Trigonelline

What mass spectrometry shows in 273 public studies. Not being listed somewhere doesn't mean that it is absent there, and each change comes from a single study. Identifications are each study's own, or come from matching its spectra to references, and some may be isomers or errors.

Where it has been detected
* blood plasma (Homo sapiens) | 29 studies
* blood serum (Mus musculus) | 25 studies
* feces (Mus musculus) | 22 studies
* blood serum (Homo sapiens) | 19 studies
* feces (Homo sapiens) | 18 studies
* blood serum (Rattus norvegicus) | 10 studies
* urine (Homo sapiens) | 9 studies
* liver (Mus musculus) | 8 studies
* cecal contents (Mus musculus) | 7 studies
* blood plasma (Mus musculus) | 6 studies
* rumen fluid (Bos taurus) | 3 studies
* saliva (Homo sapiens) | 3 studies
* colon (Mus musculus) | 3 studies
* gastrocnemius muscle (Mus musculus) | 3 studies
* blood plasma (Rattus norvegicus) | 3 studies
* cecal contents (Rattus norvegicus) | 3 studies
* rectal contents (Bos taurus) | 2 studies
* head (Drosophila melanogaster) | 2 studies
* root (Glycine max) | 2 studies
* breast milk (Homo sapiens) | 2 studies
* heart (Mus musculus) | 2 studies
* quadriceps muscle (Mus musculus) | 2 studies
* brain (Mus musculus) | 2 studies
* grain (Oryza sativa) | 2 studies
* fruit (Solanum lycopersicum) | 2 studies
* leaf (Solanum tuberosum) | 2 studies
* blood serum (Sus scrofa) | 2 studies
* leaf (Vitis vinifera) | 2 studies
* leaf (Amaranthus caudatus) | 1 study
* seed (Amaranthus caudatus) | 1 study
* leaf (Amaranthus cruentus) | 1 study
* seed (Amaranthus cruentus) | 1 study
* leaf (Amaranthus hypochondriacus) | 1 study
* seed (Amaranthus hypochondriacus) | 1 study
* hindgut (Apis mellifera) | 1 study
* leaf (Arachis hypogaea) | 1 study
* taproot (Beta vulgaris) | 1 study
* rumen fluid (Bos grunniens) | 1 study
* blood serum (Bos taurus) | 1 study
* rumen fluid (Capra hircus) | 1 study
* feces (Capra hircus) | 1 study
* shoot apical meristem (Carica papaya) | 1 study
* seed (Chenopodium quinoa) | 1 study
* leaf (Chimonobambusa quadrangularis) | 1 study
* plant-based burger (Cicer arietinum with Beta vulgaris with Daucus carota with Allium cepa with Allium sativum with Avena sativa with Manihot esculenta) | 1 study
* fruit pith (Citrus reticulata) | 1 study
* pistil (Clematis) | 1 study
* whole plant (Cremastra appendiculata) | 1 study
* leaf (Cucumis sativus) | 1 study
* root (Cucurbita pepo) | 1 study
* hindgut (Cyprinus carpio) | 1 study
* hindgut (Cyprinus carpio with Aeromonas hydrophila) | 1 study
* xylem (Dalbergia odorifera) | 1 study
* tuber (Dioscorea polystachya) | 1 study
* bulbil (Dioscorea polystachya) | 1 study
* whole body (Drosophila melanogaster) | 1 study
* bract (Ephedra monosperma) | 1 study
* stem (Ephedra monosperma) | 1 study
* feces (Felis catus) | 1 study
* root (Fragaria x ananassa) | 1 study
* fruit (Fragaria x ananassa) | 1 study
* blood serum (Gallus gallus) | 1 study
* cecal contents (Gallus gallus) | 1 study
* feces (Gallus gallus) | 1 study
* leaf (Glycine max) | 1 study
* carotid atherosclerotic plaque (Homo sapiens) | 1 study
* colostrum (Homo sapiens) | 1 study
* dried blood spot (Homo sapiens) | 1 study
* thrombus (Homo sapiens) | 1 study
* seminal plasma (Homo sapiens) | 1 study
* bronchial epithelial lining fluid (Homo sapiens) | 1 study
* nasal lavage fluid (Homo sapiens) | 1 study
* sputum (Homo sapiens) | 1 study
* sweat (Homo sapiens) | 1 study
* skin (Homo sapiens) | 1 study
* patient-derived xenograft tumor (Homo sapiens with Mus musculus) | 1 study
* breast tumor (Homo sapiens) | 1 study
* leukocytes (Homo sapiens) | 1 study
* glioblastoma xenograft (Homo sapiens with Mus musculus) | 1 study
* pancreas (Homo sapiens) | 1 study
* leaf (Kandelia obovata) | 1 study
* hemolymph plasma (Litopenaeus vannamei with Vibrio parahaemolyticus) | 1 study
* bud (Lycium barbarum) | 1 study
* hepatopancreas (Macrobrachium rosenbergii) | 1 study
* flower bud (Malus domestica) | 1 study
* seed (Medicago truncatula) | 1 study
* duodenal contents (Mus musculus) | 1 study
* jejunal contents (Mus musculus) | 1 study
* ileal contents (Mus musculus) | 1 study
* colon contents (Mus musculus) | 1 study
* lung (Mus musculus with Aspergillus fumigatus) | 1 study
* feces (Mus musculus with Rhizopus microsporus) | 1 study
* feces (Mus musculus with Limosilactobacillus fermentum) | 1 study
* lung (Mus musculus) | 1 study
* colonic contents (Mus musculus) | 1 study
* gut contents (Mus musculus) | 1 study
* stomach (Mus musculus) | 1 study
* epididymal white adipose tissue (Mus musculus) | 1 study
* skeletal muscle (Mus musculus) | 1 study
* visceral white adipose tissue (Mus musculus) | 1 study
* prostate (Mus musculus) | 1 study
* placenta (Mus musculus) | 1 study
* fetal serum (Mus musculus) | 1 study
* cerebral cortex (Mus musculus) | 1 study
* striatum (Mus musculus) | 1 study
* post-larva (Mytilus edulis) | 1 study
* leaf (Nicotiana tabacum with Bacillus velezensis) | 1 study
* leaf (Nicotiana tabacum) | 1 study
* root (Nicotiana tabacum) | 1 study
* aortic valve (Oryctolagus cuniculus) | 1 study
* seed (Oryza sativa) | 1 study
* blood serum (Ovis aries) | 1 study
* colonic contents (Ovis aries) | 1 study
* feces (Ovis aries) | 1 study
* rumen contents (Ovis aries) | 1 study
* hepatopancreas (Penaeus vannamei) | 1 study
* root (Peucedanum praeruptorum) | 1 study
* stem (Peucedanum praeruptorum) | 1 study
* leaf (Peucedanum praeruptorum) | 1 study
* flower (Peucedanum praeruptorum) | 1 study
* fruit (Peucedanum praeruptorum) | 1 study
* leaf (Piper sarmentosum) | 1 study
* flower (Piper sarmentosum) | 1 study
* fruit (Piper sarmentosum) | 1 study
* root (Piper sarmentosum) | 1 study
* stem (Piper sarmentosum) | 1 study
* leaf (Populus deltoides) | 1 study
* phloem (Populus deltoides) | 1 study
* colon (Rattus norvegicus) | 1 study
* feces (Rattus norvegicus) | 1 study
* bark (Salix integra) | 1 study
* bark (Salix miyabeana) | 1 study
* bark (Salix × jiangsuensis) | 1 study
* gill (Scapharca subcrenata) | 1 study
* leaf (Solanum lycopersicum) | 1 study
* seed (Sorghum bicolor) | 1 study
* root (Sorghum bicolor) | 1 study
* cecal content (Sus scrofa) | 1 study
* colon contents (Sus scrofa) | 1 study
* feces (Sus scrofa) | 1 study
* heart (Sus scrofa) | 1 study
* cultured cells (Thalassiosira pseudonana) | 1 study
* anther (Triticum aestivum with Fusarium graminearum) | 1 study
* leaf (Triticum aestivum) | 1 study
* grain (Triticum aestivum) | 1 study
* flower (Vitex negundo) | 1 study
* leaf (Vitex negundo) | 1 study
* leaf (Zea mays) | 1 study
* fermented mung bean sour liquid (microbial community with Vigna radiata) | 1 study
* pasture forage (microbial community) | 1 study
* rhizosphere soil (microbial community with Zea mays) | 1 study
* supragingival dental plaque (microbial community with Homo sapiens) | 1 study
* stinky tofu brine (microbial community with Glycine max) | 1 study

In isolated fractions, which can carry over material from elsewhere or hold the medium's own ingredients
* cell suspension culture, soluble fraction (Arabidopsis thaliana) | 1 study
* root apoplastic fluid, culture medium (Brassica rapa with Pseudomonas sp.) | 1 study
* flower, culture medium (Dendrobium officinale) | 1 study
* root, root exudates (Musa acuminata) | 1 study

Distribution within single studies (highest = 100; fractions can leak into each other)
* Vitex negundo: leaf 100, flower 59, stem 2

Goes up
* oxymatrine 160 mg/kg (8 weeks) vs untreated, both on high-fat diet [serum of Sprague-Dawley rats]: 1.9-fold (n=6)
* stroke ipsilateral vs sham, 1 day [brain tissue (cortex, hippocampus and thalamus) of male C57BL/6J mice]: 1.7-fold (n=6)
* stroke ipsilateral vs sham, 2 weeks [brain tissue (cortex, hippocampus and thalamus) of male C57BL/6J mice]: 1.8-fold (n=6)
* stroke ipsilateral vs sham, 8 weeks [brain tissue (cortex, hippocampus and thalamus) of male C57BL/6J mice]: 1.5-fold (n=6)
* expansion stage (115 days) vs initiation stage (70 days) [bulbils of field-grown Tiegun yam (Dioscorea polystachya)]: 1.9-fold (n=6)
* saturating light vs low light, both cobalamin replete [cultures of the diatom Thalassiosira pseudonana CCMP1335]: 2.6-fold (n=3)
* antibiotic treatment vs untreated [feces of female C57BL/6J mice]: 4.3-fold (n=8)
* 50 vs 30 days after pollination [exocarp of developing Juglans mandshurica fruit]: 2.5-fold (n=3)
* 70 vs 30 days after pollination [exocarp of developing Juglans mandshurica fruit]: 1.8-fold (n=3)
* 90 vs 30 days after pollination [exocarp of developing Juglans mandshurica fruit]: 4.7-fold (n=3)
* chemical plus bio-organic fertilizer vs chemical fertilizer alone [roots of Nicotiana tabacum plants grown in rhizoboxes]: 5.6-fold (n=3)
* chemical plus organic fertilizer vs chemical fertilizer alone [roots of Nicotiana tabacum plants grown in rhizoboxes]: 5.9-fold (n=3)
* high sugar diet (7 days) vs control diet, both refed with glucose [bodies (thorax and abdomen) of adult male Drosophila melanogaster (w1118CS)]: 3.2-fold (n=5)

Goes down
* spontaneously hypertensive rats vs Wistar-Kyoto rats [blood plasma of 40-week-old rats]: 2-fold (n=6)
* transplant recipients at acute GVHD onset vs healthy sibling donors [human EDTA blood plasma from adults in HLA-identical sibling stem cell transplant pairs]: 5.6-fold (n=26)
* high-fat diet (NAFLD) vs standard chow, 12 weeks [blood serum of male C57BL/6 mice]: 4.7-fold (n=9)
* high-fat diet vs normal diet, both with LPS [blood serum of LPS-treated mice]: 6.8-fold (n=6)
* liver cirrhosis vs healthy [human blood serum]: 1.7-fold (n=26)
* calorie restriction (fasted overnight) vs ad libitum feeding (not fasted) [blood serum of 87-week-old female C57BL/6J mice]: 2.4-fold (n=8)
* calorie restriction in two meals (fasted overnight) vs ad libitum feeding (not fasted) [blood serum of 87-week-old female C57BL/6J mice]: 2-fold (n=8)
* 8 h time-restricted feeding (fasted overnight) vs ad libitum feeding (not fasted) [blood serum of 87-week-old female C57BL/6J mice]: 1.7-fold (n=7)
* multiplex Hd2/Hd4/Hd5/GS3/GN1a/Sd1 mutant vs wild type [dehusked grain of Hassawi red rice (Oryza sativa)]: 2.3-fold (n=3)
* PEG-6000 osmotic stress (96 h) vs before treatment [leaves of Zea mays B73 seedlings]: 1.6-fold (n=3)
* esca scorched vs chlorotic leaves [leaves of field-grown Vitis vinifera 'Malvasia Fina' vines]: 1.7-fold (n=6)
* high-fat high-sucrose diet vs low-fat low-sucrose diet [liver of C57BL/6 mice]: 1.8-fold (n=8)
* postnatal day 56 vs postnatal day 21, vehicle-treated [liver of C57BL/6 mice]: 1.7-fold (n=6)
* 6 months vs 0 months of storage at 2 °C, cultivar Yanlong [kernels of Chinese chestnut (Castanea mollissima) nuts stored at 2 °C]: 2.1-fold (n=3)
* glutinous cultivar GJH1 vs non-glutinous cultivar BTx623 [developing grains of Sorghum bicolor 32 days after flowering]: 2.6-fold (n=3)
* 14 vs 10 days after flowering, cultivar 9311 [developing grains of field-grown Oryza sativa]: 1.5-fold (n=4)
* fourth vs first developmental stage, stems [stems of field-grown Ephedra monosperma plants]: 2.2-fold (n=3)

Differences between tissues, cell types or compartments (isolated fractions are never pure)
* ipsilateral vs contralateral hemisphere, 1 day after stroke [brain tissue (cortex, hippocampus and thalamus) of male C57BL/6J mice]: 1.5-fold higher (n=7)
* flower vs stem [Vitex negundo]: 31-fold higher (n=3)
* root vs leaf, vegetative stage [Peucedanum praeruptorum]: 6.3-fold lower (n=3)
* stem vs leaf [Vitex negundo]: 47-fold lower (n=3)
* stem vs bract, first developmental stage [Ephedra monosperma]: 2.9-fold higher (n=3)
* stem vs bract, second developmental stage [Ephedra monosperma]: 2-fold higher (n=3)
* stem vs bract, fourth developmental stage [Ephedra monosperma]: 1.5-fold higher (n=3)